# Metabolite changes in mouse bone marrow-derived macrophages after 6 h of LPS (negative ion mode)

Bone marrow-derived macrophages from C57BL/6 mice were stimulated for 6 hours with E. coli lipopolysaccharide (LPS) and compared with unstimulated cells. LPS activates TLR4 and reprograms macrophage metabolism toward glycolysis. It also induces the enzyme IRG1, which makes the antimicrobial and immunomodulatory metabolite itaconate. Polar metabolites were profiled by HILIC LC-MS in negative ion mode.

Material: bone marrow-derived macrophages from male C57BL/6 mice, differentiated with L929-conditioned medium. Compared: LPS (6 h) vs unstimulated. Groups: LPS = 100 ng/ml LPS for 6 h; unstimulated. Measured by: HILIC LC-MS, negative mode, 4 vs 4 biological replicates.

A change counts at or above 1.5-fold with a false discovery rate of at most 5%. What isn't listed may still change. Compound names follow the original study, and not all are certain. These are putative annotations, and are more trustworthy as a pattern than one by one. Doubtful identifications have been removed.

Of 40 compounds compared, 18 were higher and none lower in “LPS” than in “unstimulated”.

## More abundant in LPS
Carbamoylaspartic acid: 18-fold, 4/4 agree; Fructose 1,6-bisphosphate: 13-fold, 4/4 agree; Itaconic acid: 5.4-fold, 4/4 agree; Fructose 6-phosphate: 4.3-fold, 4/4 agree; Sedoheptulose 7-phosphate: 4.3-fold, 4/4 agree; UTP: 3.2-fold, 4/4 agree; 2-Oxoglutaric acid: 3.1-fold, 4/4 agree; UDP-glucuronic acid: 2.8-fold, 4/4 agree; UDP-glucose: 2.7-fold, 4/4 agree; 2-Hydroxyglutaric acid: 2.6-fold, 4/4 agree; IMP: 2.3-fold, 4/4 agree; Malic acid: 2.1-fold, 4/4 agree; CTP: 2-fold, 4/4 agree; CDP: 1.9-fold, 4/4 agree; FAD: 1.9-fold, 4/4 agree; N-Acetylneuraminic acid: 1.8-fold, 4/4 agree; 3-Phosphoglyceric acid: 1.7-fold, 4/4 agree.
GDP: 1.7-fold, 4/4 agree.

Every significant change is an increase. Carbamoylaspartate from de novo pyrimidine synthesis and fructose 1,6-bisphosphate rise most, together with other glycolytic and pentose phosphate intermediates (fructose 6-phosphate, sedoheptulose 7-phosphate, 3-phosphoglycerate). Itaconate, 2-oxoglutarate, 2-hydroxyglutarate and malate also increase, as do pyrimidine nucleotides and UDP-sugars.